== Negative-mode serum metabolites of mice with DDC diet-induced cholestatic liver fibrosis ==

Male C57BL/6J mice were fed a diet containing 0.1% 3,5-diethoxycarbonyl-1,4-dihydrocollidine (DDC) for two weeks and received water by daily gavage. DDC blocks heme synthesis in the liver, causing porphyrin deposits that obstruct the bile ducts, and it produces cholestatic injury with ductular reaction and periportal fibrosis. Serum from these untreated model animals was profiled by reversed-phase liquid chromatography–mass spectrometry in negative ionization mode.

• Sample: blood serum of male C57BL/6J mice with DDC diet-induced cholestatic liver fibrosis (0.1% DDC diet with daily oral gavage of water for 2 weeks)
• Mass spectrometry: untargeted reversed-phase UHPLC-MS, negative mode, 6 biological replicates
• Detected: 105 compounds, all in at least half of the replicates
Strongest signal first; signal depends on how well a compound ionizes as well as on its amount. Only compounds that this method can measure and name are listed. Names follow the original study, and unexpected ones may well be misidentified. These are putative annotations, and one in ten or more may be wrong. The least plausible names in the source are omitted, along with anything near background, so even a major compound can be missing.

• Indoxyl sulfate
• Phenol sulfate
• p-Cresol sulfate
• PI 18:0_20:4
• Citric acid
• Isocitric acid
• LPE 20:4
• LPC 16:0
• 12-HETE
• LPE 18:0
• LPC 18:2
• LPE 18:2
• LPE 22:6
• Pantothenic acid
• LPC 18:1
• PI 38:4
• LPE 18:1
• Cer 18:1;O2/16:0
• Hyocholic acid
• Tryptophan
• LPA 18:2
• 12-Ketochenodeoxycholic acid
• LPC 20:4
• Malic acid
• Docosahexaenoic acid
• SM 34:1;O2
• 3-Methyl-2-oxovaleric acid
• Glu-Ile
• Arachidonic acid
• 3-Hydroxybutyric acid
• 3a,6b,7a,12a-Tetrahydroxy-5b-cholanoic acid
• Indolelactic acid
• Docosapentaenoic acid
• 2-Hydroxy-3-methylpentanoic acid
• 2-Hydroxybutyric acid
• Ketoleucine
• Thymidine
• Uridine
• Bilirubin glucuronide
• Allantoin
• LPC 20:3
• PE 16:0_18:2
• Gluconic acid
• 3-Methyl-2-oxobutanoic acid
• 14,15-DiHETrE
• PE P-18:0/20:4
• Glucuronic acid
• 19,20-DiHDPA
• Pseudouridine
• Xanthosine
• 4-Hydroxyphenyllactic acid
• HexCer 18:1;O2/16:0
• LPC 18:3
• Glutamine
• Glu-Val
• SM 42:2;O2
• 3-(3-Hydroxyphenyl)propionic acid sulfate
• 4-Pyridoxic acid
• Citrulline
• LPE 16:1
• 2-Hydroxyisocaproic acid
• Phenyllactic acid
• Glutamic acid
• Deoxyuridine
• Dodecanedioic acid
• Hexanoylglycine
• Bilirubin
• LPC P-18:0
• 3-Hydroxy-3-methylglutaric acid
• 7-Ketolithocholic acid
• Isovalerylglycine
• PS 18:0_18:1
• N-Acetylneuraminic acid
• LPC 20:1
• 2-Oxoglutaric acid
• Succinic acid
• LPC 22:5
• LPC 16:1
• PS 18:0_20:3
• 2-Aminoadipic acid
• Chenodeoxycholic acid
• EPA
• Alanine
• Acetylglycine
• Threonine
• Creatine
• Isobutyrylglycine
• LPC P-16:0
• Butyrylglycine
• Glutaric acid
• Deoxycholic acid
• 2-Oxoadipic acid
• Inosine
• LPC 22:4
• PC 38:2
• N-Acetylalanine
• Phenylpyruvic acid
• 2-Hydroxyglutaric acid
• Ethylmalonic acid
• Xanthurenic acid
• Daidzein 4'-sulfate
• 4-Hydroxyphenylacetic acid
• Arginine
• 3,4-Dihydroxyphenylacetic acid
• 4-Hydroxybenzoic acid

Aryl sulfates made by the liver from gut-bacterial products, namely indoxyl sulfate, phenol sulfate and p-cresol sulfate, lead the list, followed by a phosphatidylinositol, citric acid and a range of lysophospholipids. Several bile acids are detected, including a tetrahydroxylated species, along with bilirubin and bilirubin glucuronide, which fits a cholestatic model. Negative mode favours acids, sulfates and phospholipids with acidic head groups, so this ranking reflects ionization as well as abundance.